**Small molecules in human Huh7 hepatocellular carcinoma cells by negative-mode LC-MS**

Huh7 is a widely used human liver cancer (hepatoma) cell line. Cells grown in standard serum-containing medium were washed, pelleted, freeze-dried and extracted with cold methanol. The extracts were then profiled by untargeted reverse-phase liquid chromatography–mass spectrometry in negative ion mode.

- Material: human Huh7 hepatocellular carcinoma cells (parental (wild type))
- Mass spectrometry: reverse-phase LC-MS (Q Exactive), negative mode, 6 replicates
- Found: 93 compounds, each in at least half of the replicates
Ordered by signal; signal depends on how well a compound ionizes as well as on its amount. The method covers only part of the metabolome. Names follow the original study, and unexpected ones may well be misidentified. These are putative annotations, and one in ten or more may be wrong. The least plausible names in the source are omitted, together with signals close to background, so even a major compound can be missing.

- Oleic acid
- Palmitic acid
- Palmitoleic acid
- Arachidonic acid
- Myristic acid
- Uracil
- PI 38:4
- Pseudouridine
- FA 20:1
- Cholesterol sulfate
- Docosahexaenoic acid
- Taurine
- Glutamic acid
- LPC 18:1
- FA 22:4
- Citric acid
- PE 16:0_20:4
- Xanthine
- PC 32:1
- Inosine
- PI 38:5
- PG 16:0_18:2
- Pentadecanoic acid
- PE 32:1
- Glucose 6-phosphate
- PG 38:5
- Lauric acid
- FA 24:1
- PG 36:3
- UMP
- Mannose
- Glutamine
- Ribulose 5-phosphate
- LPI 20:4
- PI 36:3
- Proline
- Malic acid
- PI 36:4
- Phenylalanine
- Pantothenic acid
- PG 32:2
- Adenine
- PC 16:0_18:1
- PI 34:2
- UDP
- PG 34:3
- PS 40:5
- EPA
- 3-Phosphoglyceric acid
- Cer 18:1;O2/16:0
- LPC 20:4
- N-Acetylaspartic acid
- PI 40:6
- Threonine
- PS 38:5
- LPC 18:2
- Cer 34:2;O2
- LPE 18:2
- PS 34:2
- SM 34:1;O2
- PE P-16:0/20:4
- Sedoheptulose 7-phosphate
- Tryptophan
- N-Acetylglucosamine 6-phosphate
- PI 32:1
- N-Acetylneuraminic acid
- PI 38:6
- Glycerophosphoethanolamine
- PE P-16:0/22:6
- LPC 16:0
- Tyrosine
- Glycerol 3-phosphate
- Cer 18:1;O2/14:0
- LPC 22:6
- SM 42:2;O2
- HexCer 18:1;O2/16:0
- Succinic acid
- PE P-18:1/22:6
- UDP-glucuronic acid
- SM 34:2;O2
- HexCer 18:1;O2/24:1
- 2-Hydroxyglutaric acid
- PE P-16:0/16:1
- 2-Aminoadipic acid
- CDP-choline
- UDP-N-acetylglucosamine
- LPI 16:0
- SM 32:1;O2
- UDP-galactose
- 2-Oxoglutaric acid
- Xanthosine
- CMP-N-acetylneuraminic acid
- GDP-fucose

Free fatty acids lead the list, chiefly oleic, palmitic, palmitoleic and arachidonic acid, which ionize well in negative mode. Below them are nucleobases and nucleosides such as uracil and pseudouridine, together with taurine, glutamate and phosphatidylinositols. Intensities reflect ionization efficiency as well as amount, so ranks are only a rough guide to abundance.